Title: Lys-Tyr

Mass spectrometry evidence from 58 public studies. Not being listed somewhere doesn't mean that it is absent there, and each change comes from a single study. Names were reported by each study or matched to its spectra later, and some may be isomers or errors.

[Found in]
  feces (Homo sapiens) | 12 studies
  feces (Mus musculus) | 12 studies
  liver (Eleutheronema tetradactylum) | 2 studies
  cecal contents (Gallus gallus) | 2 studies
  cecal contents (Mus musculus) | 2 studies
  salivary gland (Aedes aegypti) | 1 study
  cultured cells (Alexandrium pacificum) | 1 study
  fruiting body (Auricularia heimuer) | 1 study
  leaf (Avena sativa) | 1 study
  coelomic fluid (Azumapecten farreri) | 1 study
  root (Cucurbita pepo) | 1 study
  intestine (Eleutheronema tetradactylum) | 1 study
  leaf (Ginkgo biloba) | 1 study
  colorectal tumor (Homo sapiens) | 1 study
  HK-2 cells (Homo sapiens) | 1 study
  AGS cells (Homo sapiens) | 1 study
  breast milk (Homo sapiens) | 1 study
  A2780/DDP cells (Homo sapiens) | 1 study
  feces (Mus musculus with Limosilactobacillus fermentum) | 1 study
  feces (Mus musculus with Saccharomyces boulardii) | 1 study
  blood serum (Mus musculus) | 1 study
  intestinal contents (Mus musculus) | 1 study
  intestinal contents (Mus musculus with Escherichia coli) | 1 study
  NIH-3T3 cells (Mus musculus) | 1 study
  colon contents (Mus musculus) | 1 study
  liver (Mus musculus) | 1 study
  rhizome (Paris fargesii) | 1 study
  rhizome (Paris forrestii) | 1 study
  rhizome (Paris polyphylla) | 1 study
  rhizome (Paris polyphylla var. yunnanensis) | 1 study
  intestine (Seriola dumerili) | 1 study
  cultured cells (Staphylococcus aureus) | 1 study
  leaf (Zea mays) | 1 study
  pasture forage (microbial community) | 1 study

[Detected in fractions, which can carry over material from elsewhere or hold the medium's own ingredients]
  cell suspension culture, soluble fraction (Arabidopsis thaliana) | 1 study
  cultured cells, culture medium (Enterococcus faecium) | 1 study
  cultured cells, culture medium (Lacticaseibacillus rhamnosus) | 1 study
  cultured cells, culture medium (Rhizopus microsporus) | 1 study
  cultured cells, culture medium (Streptomyces sp. HU2014) | 1 study

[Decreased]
  cecal contents of mice; intestinal Muc2 knockout vs wild type, both with cerulein-induced acute pancreatitis: 3.5-fold (n=5)
  roots of Cucurbita pepo cv. Xinhu 105 seedlings; 200 mM NaCl vs water (1 day): 1.7-fold (n=3)